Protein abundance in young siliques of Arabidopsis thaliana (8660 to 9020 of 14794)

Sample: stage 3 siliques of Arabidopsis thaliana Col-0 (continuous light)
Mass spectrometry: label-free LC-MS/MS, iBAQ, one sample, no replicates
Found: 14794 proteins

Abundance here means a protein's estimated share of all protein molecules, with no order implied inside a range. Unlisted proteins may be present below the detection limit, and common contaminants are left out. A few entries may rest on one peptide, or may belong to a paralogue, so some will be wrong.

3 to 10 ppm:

| symbol | protein id | protein |
| --- | --- | --- |
| ABCB26 | Q8RY46 | ABC transporter B family member 26, chloroplastic |
| ABCC10 | Q9LYS2 | ABC transporter C family member 10 |
| ABCG3 | Q9ZUU9 | ABC transporter G family member 3 |
| ABIL3 | Q6NMC6 | Protein ABIL3 |
| ACS10 | Q9LQ10 | Probable aminotransferase ACS10 |
| AFC3 | P51568 | Serine/threonine-protein kinase AFC3 |
| AGL18 | Q9M2K8 | Agamous-like MADS-box protein AGL18 |
| AHP5 | Q8L9T7 | Histidine-containing phosphotransfer protein 5 |
| AIB | Q9ZPY8 | Transcription factor ABA-INDUCIBLE bHLH-TYPE |
| ALA5 | Q9SGG3 | Probable phospholipid-transporting ATPase 5 |
| ALKBH1A | Q9SA98 | DNA N(6)-methyladenine demethylase ALKBH1A |
| ALKBH9B | Q9SL49 | RNA demethylase ALKBH9B |
| AMP1 | Q9M1S8 | Probable glutamate carboxypeptidase AMP1 |
| AOX1B | O23913 | Ubiquinol oxidase 1b, mitochondrial |
| APRR1 | Q9LKL2 | Two-component response regulator-like APRR1 |
| APY7 | F4JSH1 | Probable apyrase 7 |
| ARPC3 | Q1ECJ7 | Actin-related protein 2/3 complex subunit 3 |
| ASHH1 | Q84WW6 | Histone-lysine N-methyltransferase ASHH1 |
| ASK8 | Q96287 | Shaggy-related protein kinase theta |
| At1g03440 | AT1G03440 | Leucine-rich repeat (LRR) family protein |
| At1g04140 | AT1G04140 | Transducin family protein / WD-40 repeat family protein |
| At1g04350 | P93824 | 1-aminocyclopropane-1-carboxylate oxidase homolog 6 |
| At1g05785 | AT1G05785 | Got1/Sft2-like vescicle transport protein family |
| At1g05840 | AT1G05840 | Eukaryotic aspartyl protease family protein |
| At1g06510 | AT1G06510 | Uncharacterized protein |
| At1g06730 | AT1G06730 | At1g06730/F4H5_22 |
| At1g08940 | O04035 | Phosphoglycerate mutase-like protein AT74H |
| At1g11362 | AT1G11362 | Plant invertase/pectin methylesterase inhibitor superfamily protein |
| At1g11593 | AT1G11593 | Plant invertase/pectin methylesterase inhibitor superfamily protein |
| At1g11800 | AT1G11800 | At1g11800/F25C20_3 |
| At1g15400 | Q9XI29 | Uncharacterized protein At1g15400 |
| At1g18030 | Q9LMT1 | Probable protein phosphatase 2C 8 |
| At1g20670 | AT1G20670 | Uncharacterized protein At1g20670 |
| AT1G33330 | AT1G33330 |  |
| At1g34575 | F4HV09 | Berberine bridge enzyme-like 14 |
| At1g35537 | Q2V4I8 | Defensin-like protein 32 |
| At1g35660 | AT1G35660 | Erythroid differentiation factor-like protein |
| At1g44770 | AT1G44770 | At1g44770 |
| At1g44960 | AT1G44960 | SNARE associated Golgi protein family |
| At1g48970 | AT1G48970 | Translation initiation factor eIF2B subunit delta |
| At1g51035 | AT1G51035 | Uncharacterized protein |
| At1g51410 | AT1G51410 | NAD-dependent epimerase/dehydratase domain-containing protein |
| At1g52470 | AT1G52470 | Alpha/beta-Hydrolases superfamily protein |
| At1g60730 | Q9ASZ9 | Probable aldo-keto reductase 5 |
| At1g61100 | AT1G61100 | Disease resistance protein (TIR class) |
| AT1G62085 | AT1G62085 |  |
| At1g63430 | C0LGH8 | Probable LRR receptor-like serine/threonine-protein kinase At1g63430 |
| At1g64850 | AT1G64850 | At1g64850/F13O11_15 |
| At1g66900 | AT1G66900 | (thale cress) hypothetical protein |
| At1g67410 | AT1G67410 | Exostosin family protein |
| AT1G67510 | AT1G67510 |  |
| At1g68730 | AT1G68730 | DNL-type domain-containing protein |
| At1g70100 | AT1G70100 | Neurofilament heavy protein |
| At1g72170 | AT1G72170 | MICOS complex subunit Mic10 |
| At1g73490 | AT1G73490 | At1g73490 |
| At1g75180 | AT1G75180 | Erythronate-4-phosphate dehydrogenase family protein |
| At1g76060 | AT1G76060 | Uncharacterized protein At1g76060 |
| At1g77020 | AT1G77020 | DNAJ heat shock N-terminal domain-containing protein |
| At1g80160 | AT1G80160 | GLYI7 |
| At2g01640 | AT2G01640 | Expressed protein |
| At2g01870 | AT2G01870 | At2g01870 |
| At2g02880 | AT2G02880 | Mucin-like protein |
| At2g03350 | AT2G03350 | At2g03350 |
| At2g15590 | AT2G15590 | Uncharacterized protein |
| At2g16880 | Q9ZVX5 | Pentatricopeptide repeat-containing protein At2g16880 |
| At2g18520 | Q9ZU67 | Pentatricopeptide repeat-containing protein At2g18520, mitochondrial |
| At2g19530 | AT2G19530 | Transmembrane protein |
| At2g20710 | Q9SKU6 | Pentatricopeptide repeat-containing protein At2g20710, mitochondrial |
| At2g21195 | AT2G21195 | Uncharacterized protein |
| At2g21860 | AT2G21860 | At2g21860/F7D8.18 |
| At2g23520 | AT2G23520 | Pyridoxal phosphate (PLP)-dependent transferases superfamily protein |
| At2g25320 | AT2G25320 | TRAF-like family protein |
| At2g26200 | AT2G26200 | Methyltransferase type 12 domain-containing protein |
| At2g26970 | Q9ZVE0 | Oligoribonuclease |
| At2g29900 | Q9SIK7 | Presenilin-like protein At2g29900 |
| At2g30320 | O22928 | Putative tRNA pseudouridine synthase |
| At2g33180 | AT2G33180 | (thale cress) hypothetical protein |
| At2g34930 | AT2G34930 | Disease resistance family protein / LRR family protein |
| At2g38300 | AT2G38300 | HTH myb-type domain-containing protein |
| At2g38450 | AT2G38450 | Sel1 repeat protein |
| AT2G39210 | AT2G39210 |  |
| At2g40090 | O04212 | Putative ABC1 protein At2g40090 |
| At2g43540 | AT2G43540 | At2g43540 |
| At3g01660 | AT3G01660 | At3g01660 |
| At3g04300 | AT3G04300 | At3g04300 |
| At3g05480 | AT3G05480 | RAD9 |
| At3g07190 | AT3G07190 | Endoplasmic reticulum transmembrane protein |
| At3g08980 | AT3G08980 | Mitochondrial inner membrane protease subunit 2 |
| At3g10760 | AT3G10760 | (thale cress) hypothetical protein |
| At3g12300 | AT3G12300 | BUG22 |
| At3g15080 | AT3G15080 | RNA exonuclease 4 |
| At3g15800 | AT3G15800 | glucan endo-1,3-beta-D-glucosidase |
| At3g19300 | AT3G19300 | Protein kinase domain-containing protein |
| At3g19310 | AT3G19310 | MAP3K protein kinase-like protein |
| At3g19553 | Q9LH39 | Probable polyamine transporter At3g19553 |
| At3g19800 | Q9C5M1 | Large ribosomal RNA subunit accumulation protein YCED homolog 2, chloroplastic |
| At3g23540 | AT3G23540 | Serine aminopeptidase S33 domain-containing protein |
| AT3G24860 | AT3G24860 |  |
| At3g29280 | AT3G29280 | Uncharacterized protein |
| At3g46540 | AT3G46540 | ENTH/VHS family protein |
| AT3G47090 | AT3G47090 |  |
| At3g48187 | AT3G48187 | Serine/Threonine-kinase ATM |
| At3g49270 | AT3G49270 | Extensin-like protein |
| At3g50230 | AT3G50230 | Protein kinase domain-containing protein |
| At3g53220 | Q8LCH9 | Thioredoxin-like 3-3 |
| At3g54680 | AT3G54680 | AT3g54680/T5N23_40 |
| At3g58690 | AT3G58690 | Protein kinase superfamily protein |
| At3g60260 | AT3G60260 | (thale cress) hypothetical protein |
| At3g60480 | AT3G60480 | StAR lipid transfer-like protein |
| AT3G60850 | AT3G60850 |  |
| At3g62080 | AT3G62080 | Uncharacterized protein At3g62080 |
| AT4G00800 | AT4G00800 |  |
| At4g01090 | AT4G01090 | AT4G01090 protein |
| At4g02760 | Q9SY03 | F-box protein At4g02760 |
| At4g08455 | Q6DBN1 | BTB/POZ domain-containing protein At4g08455 |
| At4g09630 | AT4G09630 | Transmembrane protein (DUF616) |
| At4g09830 | AT4G09830 | Holocarboxylase synthetase |
| At4g10110 | AT4G10110 | At4g10100 |
| At4g12640 | AT4G12640 | Uncharacterized protein At4g12640 |
| At4g13270 | AT4G13270 | Uncharacterized protein AT4g13270 |
| At4g13550 | AT4G13550 | Uncharacterized protein At4g13550 |
| AT4G15840 | AT4G15840 |  |
| At4g16442 | Q8L9B5 | CASP-like protein 2B1 |
| At4g17610 | AT4G17610 | tRNA (guanosine(18)-2'-O)-methyltransferase TARBP1 |
| At4g18070 | AT4G18070 | AT4G18070 protein |
| At4g18820 | F4JRP0 | Protein STICHEL-like 3 |
| At4g19190 | Q8VZ67 | Uncharacterized zinc finger CCHC domain-containing protein At4g19190 |
| At4g20040 | AT4G20040 | AT4g20040/F18F4_140 |
| At4g21192 | AT4G21192 | COX assembly mitochondrial protein |
| At4g21930 | AT4G21930 | Uncharacterized protein At4g21930 |
| At4g22490 | AT4G22490 | RCc3-like protein |
| At4g24200 | AT4G24200 | Transcription elongation factor (TFIIS) family protein |
| At4g25610 | AT4G25610 | C2H2-type domain-containing protein |
| At4g27340 | Q6NQ64 | tRNA (guanine(37)-N(1))-methyltransferase 2 |
| At4g27980 | AT4G27980 | Trichohyalin-like protein (DUF3444) |
| At4g30845 | AT4G30845 | (thale cress) hypothetical protein |
| At4g30900 | AT4G30900 | Endonuclease/exonuclease/phosphatase domain-containing protein |
| At4g30990 | AT4G30990 | ARM repeat superfamily protein |
| At4g32050 | AT4G32050 | Neurochondrin family protein |
| At4g33490 | AT4G33490 | Eukaryotic aspartyl protease family protein |
| At4g33690 | AT4G33690 | At4g33690 |
| At4g34500 | Q6NKZ9 | Probable receptor-like serine/threonine-protein kinase At4g34500 |
| At4g35725 | AT4G35725 | Transmembrane protein |
| AT4G36790 | AT4G36790 |  |
| At4g39320 | AT4G39320 | AT4g39320/T22F8_220 |
| At4g39955 | AT4G39955 | Alpha/beta-Hydrolases superfamily protein |
| At5g02130 | AT5G02130 | Tetratricopeptide repeat (TPR)-like superfamily protein |
| At5g02140 | AT5G02140 | Pathogenesis-related thaumatin superfamily protein |
| At5g06050 | Q9FG39 | Probable methyltransferase PMT12 |
| At5g06350 | AT5G06350 | TEX10-like TPR repeats domain-containing protein |
| AT5G06640 | AT5G06640 |  |
| At5g07940 | AT5G07940 | Dentin sialophosphoprotein-like protein |
| At5g08270 | AT5G08270 | C5orf35 |
| At5g08440 | AT5G08440 | Transmembrane protein |
| At5g11020 | AT5G11020 | Protein kinase superfamily protein |
| At5g11700 | AT5G11700 | Uncharacterized protein At5g11700 |
| At5g15025 | AT5G15025 | Paired amphipathic helix Sin3-like protein |
| At5g17210 | AT5G17210 | Transmembrane protein |
| At5g17610 | AT5G17610 | Uncharacterized protein At5g17610 |
| At5g17840 | AT5G17840 | (thale cress) hypothetical protein |
| AT5G17930 | AT5G17930 |  |
| At5g18000 | Q9FJG2 | B3 domain-containing protein At5g18000 |
| At5g18190 | AT5G18190 | Putative casein kinase |
| At5g18630 | AT5G18630 | Alpha/beta-Hydrolases superfamily protein |
| At5g25240 | AT5G25240 | Stress induced protein |
| At5g27395 | AT5G27395 | Large ribosomal subunit protein mL45 |
| At5g34905 | AT5G34905 | ECA1 gametogenesis family protein (DUF784) |
| At5g39900 | Q9FLE4 | Translation factor GUF1 homolog, mitochondrial |
| At5g40640 | AT5G40640 | Transmembrane protein |
| At5g40670 | P57758 | Cystinosin homolog |
| AT5G44080 | AT5G44080 |  |
| At5g47090 | AT5G47090 | AT5g47090/K14A3_4 |
| AT5G51260 | AT5G51260 |  |
| At5g53770 | AT5G53770 | polynucleotide adenylyltransferase |
| At5g53940 | Q9FN32 | Protein yippee-like At5g53940 |
| At5g55450 | AT5G55450 | (thale cress) hypothetical protein |
| At5g58920 | AT5G58920 | Homeobox prospero protein |
| At5g59140 | AT5G59140 | Elongin-C |
| AT5G59770 | AT5G59770 |  |
| At5g61310 | Q9FLK2 | Probable cytochrome c oxidase subunit 5C-3 |
| AT5G62720 | AT5G62720 |  |
| At5g62865 | AT5G62865 | (thale cress) hypothetical protein |
| At5g63905 | AT5G63905 | At5g63905 |
| At5g64180 | AT5G64180 | Tropomyosin |
| At5g65120 | AT5G65120 | (thale cress) hypothetical protein |
| At5g65205 | AT5G65205 | AT5g10050/T31P16_40 |
| At5g65290 | AT5G65290 | LMBR1-like membrane protein |
| At5g65520 | AT5G65520 | Tetratricopeptide repeat (TPR)-like superfamily protein |
| AUL1 | Q9FWS1 | Auxilin-like protein 1 |
| B'KAPPA | Q93YV6 | Serine/threonine protein phosphatase 2A 57 kDa regulatory subunit B' kappa isoform |
| BBD2 | Q93VH2 | Bifunctional nuclease 2 |
| BEH4 | Q9ZV88 | BES1/BZR1 homolog protein 4 |
| BHLH60 | Q3EAI1 | Transcription factor bHLH60 |
| BHLH7 | Q93Y00 | Transcription factor bHLH7 |
| BPC6 | Q8L999 | Protein BASIC PENTACYSTEINE6 |
| BRIX1-1 | Q9LE16 | Ribosome biogenesis protein BRX1 homolog 1 |
| CAMTA6 | Q9LSP8 | Calmodulin-binding transcription activator 6 |
| CBL1 | O81445 | Calcineurin B-like protein 1 |
| CCB2 | Q9FJ81 | Protein COFACTOR ASSEMBLY OF COMPLEX C SUBUNIT B CCB2, chloroplastic |
| CHUP1 | Q9LI74 | Protein CHUP1, chloroplastic |
| CIPK25 | Q8W1D5 | CBL-interacting serine/threonine-protein kinase 25 |
| CLPD | P42762 | Chaperone protein ClpD, chloroplastic |
| CLPX3 | Q66GN9 | CLP protease regulatory subunit CLPX3, mitochondrial |
| CLT2 | A1L4X0 | Protein CLT2, chloroplastic |
| CML29 | Q9LF54 | Probable calcium-binding protein CML29 |
| CML36 | Q9SS31 | Probable calcium-binding protein CML36 |
| CNGC1 | O65717 | Cyclic nucleotide-gated ion channel 1 |
| COL10 | Q9LUA9 | Zinc finger protein CONSTANS-LIKE 10 |
| COP1 | P43254 | E3 ubiquitin-protein ligase COP1 |
| COP10 | Q9LJD7 | Constitutive photomorphogenesis protein 10 |
| COPT5 | Q93VM8 | Copper transporter 5 |
| CPK24 | Q9SIQ7 | Calcium-dependent protein kinase 24 |
| CPK7 | Q38873 | Calcium-dependent protein kinase 7 |
| CRK10 | Q8GYA4 | Cysteine-rich receptor-like protein kinase 10 |
| CRK8 | Q9FX86 | CDPK-related kinase 8 |
| CRR7 | Q9FL87 | Protein CHLORORESPIRATORY REDUCTION 7, chloroplastic |
| CSLA3 | Q9LQC9 | Probable glucomannan 4-beta-mannosyltransferase 3 |
| CSTF50 | Q8L4J2 | Cleavage stimulation factor subunit 50 |
| CuAOgamma2 | Q9M2B9 | Amine oxidase [copper-containing] gamma 2 |
| CYP90B1 | O64989 | Steroid (22S)-hydroxylase |
| DPB2 | Q500V9 | DNA polymerase epsilon subunit B |
| DRM1 | B9DGG8 | Dormancy-associated protein 1 |
| DTX33 | Q9SX83 | Protein DETOXIFICATION 33 |
| DUF3 | Q9FZD9 | DUF724 domain-containing protein 3 |
| E2FB | Q9FV71 | Transcription factor E2FB |
| EDA35 | AT4G05440 |  |
| EDR1 | Q9FPR3 | Serine/threonine-protein kinase EDR1 |
| EGC1 | Q9M0C2 | Putative EG45-like domain containing protein 1 |
| ELIP1 | P93735 | Early light-induced protein 1, chloroplastic |
| ELP6 | Q8L9Y2 | Elongator complex protein 6 |
| EMB2656 | AT5G37630 |  |
| ESK1 | Q9LY46 | Xylan O-acetyltransferase 1 |
| EXPA14 | Q9FMA0 | Expansin-A14 |
| EXPB1 | Q9SKU2 | Expansin-B1 |
| FAD8 | P48622 | Temperature-sensitive sn-2 acyl-lipid omega-3 desaturase (ferredoxin), chloroplastic |
| FC1 | P42043 | Ferrochelatase-1, chloroplastic/mitochondrial |
| FCA | O04425 | Flowering time control protein FCA |
| FDM2 | F4JH53 | Factor of DNA methylation 2 |
| FEI2 | C0LGL9 | LRR receptor-like serine/threonine-protein kinase FEI 2 |
| FLXL3 | Q9C717 | Protein FLX-like 3 |
| GGCT2;2 | Q84MC1 | Gamma-glutamylcyclotransferase 2-2 |
| GGP5 | O82225 | Gamma-glutamyl peptidase 5 |
| GIR1 | Q9FNI1 | Protein GL2-INTERACTING REPRESSOR 1 |
| GLCAT14B | Q9LFQ0 | Beta-glucuronosyltransferase GlcAT14B |
| gpmA1 | Q9LM13 | 2,3-bisphosphoglycerate-dependent phosphoglycerate mutase 1 |
| GTE1 | Q84XV2 | Transcription factor GTE1 |
| GTE5 | Q8H1D7 | Transcription factor GTE5, chloroplastic |
| HASPIN | O80528 | Serine/threonine-protein kinase haspin homolog |
| HDG2 | Q94C37 | Homeobox-leucine zipper protein HDG2 |
| HIPL2 | Q94F08 | HIPL2 protein |
| HIPP32 | Q9M8K5 | Heavy metal-associated isoprenylated plant protein 32 |
| HIRA | Q9LXN4 | Protein HIRA |
| HMGB9 | Q9SGS2 | High mobility group B protein 9 |
| HVA22I | Q8LE10 | HVA22-like protein i |
| INT1 | Q8VZR6 | Inositol transporter 1 |
| KIN14U | Q8W0Y9 | Kinesin-like protein KIN-14U |
| KIN7C | Q8W5R6 | Kinesin-like protein KIN-7C, mitochondrial |
| LAX3 | Q9CA25 | Auxin transporter-like protein 3 |
| LCAT3 | Q93V61 | Phospholipase A(1) LCAT3 |
| LCR55 | P82769 | Putative defensin-like protein 121 |
| LOG3 | Q8L8B8 | Cytokinin riboside 5'-monophosphate phosphoribohydrolase LOG3 |
| LSD1 | P94077 | Protein LSD1 |
| LSM1A | Q945P8 | Sm-like protein LSM1A |
| LSM1B | Q8LFL8 | Sm-like protein LSM1B |
| MAIL1 | Q9SK32 | Protein MAIN-LIKE 1 |
| MAIL3 | Q9LNG5 | Serine/threonine-protein phosphatase 7 long form homolog |
| MCTP5 | Q9LXU2 | Multiple C2 domain and transmembrane region protein 5 |
| MED13 | F4I096 | Mediator of RNA polymerase II transcription subunit 13 |
| MED19B | Q6NQD9 | Probable mediator of RNA polymerase II transcription subunit 19b |
| MIK2 | Q8VZG8 | MDIS1-interacting receptor like kinase 2 |
| MIS12 | Q2V0Z5 | Protein MIS12 homolog |
| MOC1 | Q8GWA2 | Holliday junction resolvase MOC1, chloroplastic |
| MRS2-3 | Q9LJN2 | Magnesium transporter MRS2-3 |
| MUB2 | Q8LCS8 | Membrane-anchored ubiquitin-fold protein 2 |
| NAC050 | Q9SQX9 | NAC domain containing protein 50 |
| NET2D | F4IJK1 | Protein NETWORKED 2D |
| NF-YB12 | AT5G08190 |  |
| NHL12 | Q9SJ54 | NDR1/HIN1-like protein 12 |
| NHX1 | Q68KI4 | Sodium/hydrogen exchanger 1 |
| NPC2 | O81020 | Non-specific phospholipase C2 |
| NPC6 | Q8H965 | Non-specific phospholipase C6 |
| NPG1 | Q8GZN1 | Protein NPG1 |
| NYC1 | Q93ZA0 | Probable chlorophyll(ide) b reductase NYC1, chloroplastic |
| ORP1C | Q8L751 | Oxysterol-binding protein-related protein 1C |
| PAPS4 | Q8VYW1 | Nuclear poly(A) polymerase 4 |
| PAT06 | Q9FLM3 | Probable protein S-acyltransferase 6 |
| PBL27 | Q1PDV6 | Serine/threonine-protein kinase PBL27 |
| PBRP1 | O23215 | Plant-specific TFIIB-related protein 1 |
| PCMP-H90 | Q9LYU9 | Pentatricopeptide repeat-containing protein At5g13270, chloroplastic |
| PDLP7 | Q0WPN8 | Plasmodesmata-located protein 7 |
| PERK13 | Q9CAL8 | Proline-rich receptor-like protein kinase PERK13 |
| PEX3 | Q9XIL9 | Pollen-specific leucine-rich repeat extensin-like protein 3 |
| PFK2 | Q9FIK0 | ATP-dependent 6-phosphofructokinase 2 |
| PHOX3 | F4K487 | Protein PHOX3 |
| PHYC | P14714 | Phytochrome C |
| PI4KG7 | Q9SI52 | Phosphatidylinositol 4-kinase gamma 7 |
| PME42 | Q1PEC0 | Probable pectinesterase/pectinesterase inhibitor 42 |
| PNSL2 | Q9XI73 | Photosynthetic NDH subunit of lumenal location 2, chloroplastic |
| POT4 | Q9LD18 | Potassium transporter 4 |
| PRA1A2 | Q8GWC3 | PRA1 family protein A2 |
| PRMT16 | Q944R7 | Protein arginine N-methyltransferase 1.6 |
| PRP2 | Q9SKP9 | Proline-rich protein 2 |
| PSI3 | P0DO24 | Protein PSK SIMULATOR 3 |
| PUB44 | Q9LM76 | U-box domain-containing protein 44 |
| PUB6 | O48700 | U-box domain-containing protein 6 |
| PUB62 | Q6DBN5 | U-box domain-containing protein 62 |
| PYL2 | O80992 | Abscisic acid receptor PYL2 |
| RABH1E | Q9LFT9 | Ras-related protein RABH1e |
| RALFL19 | Q6NME6 | Protein RALF-like 19 |
| RALFL24 | Q9LK37 | Protein RALF-like 24 |
| RBL20 | Q9LET3 | Rhomboid-like protein 20 |
| RIBF2 | Q8VZR0 | FAD synthetase 2, chloroplastic |
| ROPGAP6 | Q9FMP8 | Rho GTPase-activating protein 6 |
| ROS1 | Q9SJQ6 | DNA glycosylase/AP lyase ROS1 |
| RPL22C | Q9FE58 | Large ribosomal subunit protein eL22y |
| RPP8L4 | Q9FJK8 | Probable disease resistance RPP8-like protein 4 |
| RRP6L1 | Q0WVE8 | Protein RRP6-like 1 |
| RS31A | Q9ZPX8 | Serine/arginine-rich splicing factor RS31A |
| RTE1 | F4ITL6 | Protein REVERSION-TO-ETHYLENE SENSITIVITY1 |
| RTNLB11 | Q9LT71 | Reticulon-like protein B11 |
| RVE8 | Q8RWU3 | Protein REVEILLE 8 |
| SAC4 | Q7XZU1 | Phosphoinositide phosphatase SAC4 |
| SAMC2 | F4HT41 | Probable S-adenosylmethionine carrier 2, chloroplastic |
| SAP7 | Q9SZ69 | Zinc finger A20 and AN1 domain-containing stress-associated protein 7 |
| SBT4.7 | F4KGD4 | Subtilisin-like protease SBT4.7 |
| SCAR1 | Q6AWX6 | Protein SCAR1 |
| SDR5 | F4J300 | Short-chain dehydrogenase reductase 5 |
| SGR6 | F4IP13 | Protein SHOOT GRAVITROPISM 6 |
| SHH1 | Q9XI47 | Protein SAWADEE HOMEODOMAIN HOMOLOG 1 |
| SIP1-2 | Q9FK43 | Probable aquaporin SIP1-2 |
| sks3 | AT5G48450 |  |
| SMR2 | Q9SGE2 | Cyclin-dependent protein kinase inhibitor SMR2 |
| SPA4 | Q94BM7 | Protein SPA1-RELATED 4 |
| SPD1 | F4J3R7 | Protein SEEDLING PLASTID DEVELOPMENT 1 |
| SPHK1 | Q8L7L1 | Sphingosine kinase 1 |
| SQE6 | O65402 | Squalene epoxidase 6 |
| SRG1 | Q39224 | Protein SRG1 |
| SSL1 | F4IJZ6 | Protein STRICTOSIDINE SYNTHASE-LIKE 1 |
| STR8 | F4I933 | Rhodanese-like domain-containing protein 8, chloroplastic |
| SUC4 | Q9FE59 | Sucrose transport protein SUC4 |
| SUD1 | F4JKK0 | Probable E3 ubiquitin ligase SUD1 |
| SUVR1 | Q946J2 | Probable inactive histone-lysine N-methyltransferase SUVR1 |
| SYP42 | Q9SWH4 | Syntaxin-42 |
| TBL23 | O82509 | Protein trichome birefringence-like 23 |
| TBL5 | F4K5K4 | Protein trichome birefringence-like 5 |
| TCP3 | Q9MAH8 | Transcription factor TCP3 |
| TET9 | Q9M0B7 | Tetraspanin-9 |
| TFB2 | Q680U9 | General transcription and DNA repair factor IIH subunit TFB2 |
| TIM14-1 | Q8RV04 | Mitochondrial import inner membrane translocase subunit TIM14-1 |
| TKPR1 | Q500U8 | Tetraketide alpha-pyrone reductase 1 |
| TPS9 | Q9LRA7 | Probable alpha,alpha-trehalose-phosphate synthase [UDP-forming] 9 |
| TT16 | Q8RYD9 | Protein TRANSPARENT TESTA 16 |
| UGT89A2 | Q9LZD8 | UDP-glycosyltransferase 89A2 |
| UKL3 | Q8VYB2 | Uridine kinase-like protein 3 |
| VPS34 | P42339 | Phosphatidylinositol 3-kinase VPS34 |
| WRKY75 | Q9FYA2 | Probable WRKY transcription factor 75 |
| XLT2 | F4K6F1 | Xyloglucan galactosyltransferase XLT2 |
| XRCC1 | Q24JK4 | DNA-repair protein XRCC1 |
| XRN2 | Q9FQ02 | 5'-3' exoribonuclease 2 |
| XYN3 | F4JG10 | Endo-1,4-beta-xylanase 3 |
| ZIF1 | Q8RWN2 | Protein ZINC INDUCED FACILITATOR 1 |